Title: Positive-ion metabolite profile of wild-type and FaCMT3 mutant strawberry fruit at white and full red stages

Cultivated strawberry 'Benihoppe' fruit was compared across three groups: wild-type full red fruit, FaCMT3 mutant full red fruit and FaCMT3 mutant white fruit. FaCMT3 is a chromomethylase that maintains CHG DNA methylation. Independent mutant lines were grouped together within each mutant group. Metabolites were measured by reverse-phase UPLC-QTOF MS in positive-ion mode.

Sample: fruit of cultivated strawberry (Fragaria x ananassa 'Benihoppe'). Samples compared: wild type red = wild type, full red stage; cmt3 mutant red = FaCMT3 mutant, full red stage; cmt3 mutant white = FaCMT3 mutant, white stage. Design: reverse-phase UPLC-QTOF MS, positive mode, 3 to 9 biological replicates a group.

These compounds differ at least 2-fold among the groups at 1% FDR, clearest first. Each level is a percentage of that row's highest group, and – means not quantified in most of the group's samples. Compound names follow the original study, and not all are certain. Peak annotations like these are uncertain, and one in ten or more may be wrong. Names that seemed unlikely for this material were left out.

- Deoxyadenosine  wild type red = 9, cmt3 mutant red = 13, cmt3 mutant white = 100
- gamma-Dodecalactone  wild type red = 100, cmt3 mutant red = 60, cmt3 mutant white = 8
- Pantothenic acid  wild type red = 10, cmt3 mutant red = 13, cmt3 mutant white = 100
- Coumaric acid O-glucoside  wild type red = 100, cmt3 mutant red = 64, cmt3 mutant white = 5
- MG 18:1  wild type red = 100, cmt3 mutant red = 77, cmt3 mutant white = 6
- Phosphocholine  wild type red = 3, cmt3 mutant red = 23, cmt3 mutant white = 100
- 5'-Methylthioadenosine  wild type red = 14, cmt3 mutant red = 16, cmt3 mutant white = 100
- Histidine  wild type red = 10, cmt3 mutant red = 23, cmt3 mutant white = 100
- Adenosine  wild type red = 100, cmt3 mutant red = 3, cmt3 mutant white = 69
- Brevifolincarboxylic acid  wild type red = 13, cmt3 mutant red = 32, cmt3 mutant white = 100
- Tiliroside  wild type red = 100, cmt3 mutant red = 11, cmt3 mutant white = 48
- Trigonelline  wild type red = 28, cmt3 mutant red = 72, cmt3 mutant white = 100
- Glycerophosphocholine  wild type red = 28, cmt3 mutant red = 32, cmt3 mutant white = 100
- Sucrose  wild type red = 100, cmt3 mutant red = 12, cmt3 mutant white = 6
- Choline  wild type red = 29, cmt3 mutant red = 47, cmt3 mutant white = 100
- AMP  wild type red = 14, cmt3 mutant red = 15, cmt3 mutant white = 100
- Naringenin  wild type red = 32, cmt3 mutant red = 36, cmt3 mutant white = 100
- 1-Aminocyclopropanecarboxylic acid  wild type red = 100, cmt3 mutant red = 49, cmt3 mutant white = 30
- Epicatechin  wild type red = 96, cmt3 mutant red = 100, cmt3 mutant white = 40
- Cytidine  wild type red = 84, cmt3 mutant red = 100, cmt3 mutant white = 40
- Ursolic acid  wild type red = 47, cmt3 mutant red = 100, cmt3 mutant white = 94
- Fructose  wild type red = 100, cmt3 mutant red = 87, cmt3 mutant white = 49

Deoxyadenosine, 5'-methylthioadenosine and AMP peak in white fruit, as do choline metabolites and histidine. Gamma-dodecalactone, p-coumaric acid glucoside and sucrose peak in wild-type red fruit, and sucrose is much lower in both mutant groups. Wild-type white fruit was not sampled.